# Ser-Trp

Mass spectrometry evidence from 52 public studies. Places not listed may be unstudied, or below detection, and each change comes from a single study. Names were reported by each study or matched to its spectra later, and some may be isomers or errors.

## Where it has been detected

* feces (Mus musculus) | 7 studies
* feces (Homo sapiens) | 4 studies
* colon contents (Mus musculus) | 3 studies
* cecal contents (Mus musculus) | 2 studies
* cecal contents (Rattus norvegicus) | 2 studies
* intestinal contents (Acrossocheilus fasciatus) | 1 study
* whole plant (Arabidopsis thaliana) | 1 study
* leaf (Avena sativa) | 1 study
* cultured cells (Bacillus siamensis) | 1 study
* liver (Capra hircus) | 1 study
* intestine (Ctenopharyngodon idella) | 1 study
* cultured cells (Escherichia coli) | 1 study
* mycelium (Fusarium oxysporum) | 1 study
* cecal contents (Gallus gallus) | 1 study
* jejunal contents (Gallus gallus) | 1 study
* leaf (Ginkgo biloba) | 1 study
* HepG2 cells (Homo sapiens) | 1 study
* diabetic foot ulcer (Homo sapiens with Staphylococcus aureus) | 1 study
* AGS cells (Homo sapiens) | 1 study
* saliva (Homo sapiens) | 1 study
* cultured cells (Microcystis aeruginosa) | 1 study
* intestinal contents (Micropterus salmoides) | 1 study
* liver (Mus musculus) | 1 study
* heart left ventricle (Mus musculus) | 1 study
* colon (Mus musculus) | 1 study
* colonic contents (Mus musculus) | 1 study
* gut contents (Mus musculus) | 1 study
* root (Nicotiana tabacum) | 1 study
* longissimus dorsi muscle (Ovis aries) | 1 study
* rhizome (Paris fargesii) | 1 study
* rhizome (Paris forrestii) | 1 study
* rhizome (Paris polyphylla var. yunnanensis) | 1 study
* intestinal contents (Siniperca chuatsi) | 1 study
* shoot (Solanum tuberosum) | 1 study
* leaf (Zea mays) | 1 study

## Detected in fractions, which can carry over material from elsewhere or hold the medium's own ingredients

* cultured cells, culture medium (Akkermansia muciniphila) | 1 study
* cell suspension culture, soluble fraction (Arabidopsis thaliana) | 1 study
* cultured cells, culture medium (Enterococcus faecium) | 1 study
* cultured cells, culture medium (Gordonia sp. HAEJ-1) | 1 study
* leaf surface, surface exudates (Lactuca sativa with Escherichia coli) | 1 study
* cultured cells, culture medium (Leucobacter sp. HA-1 with Gordonia sp. HAEJ-1) | 1 study
* cultured cells, culture medium (Limosilactobacillus fermentum) | 1 study
* cultured cells, culture medium (Saccharomyces cerevisiae) | 1 study